## TG 14:0_18:2_18:3

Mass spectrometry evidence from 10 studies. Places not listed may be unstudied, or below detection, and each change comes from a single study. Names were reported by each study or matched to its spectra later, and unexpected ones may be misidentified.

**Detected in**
  seed (Coffea arabica); 1 study
  kidney marrow (Danio rerio); 1 study
  cultured cells (Emiliania huxleyi); 1 study
  cultured cells (Emiliania huxleyi with Emiliania huxleyi virus); 1 study
  blood serum (Homo sapiens); 1 study
  breast milk (Homo sapiens); 1 study
  blood plasma (Homo sapiens); 1 study
  milk (Mus musculus); 1 study
  liver (Mus musculus); 1 study
  larva (Tenebrio molitor); 1 study

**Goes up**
  high-MUFA diet vs low-fat diet, both under cold exposure with calorie restriction [interscapular brown adipose tissue of mice]: 2.7x (n=5)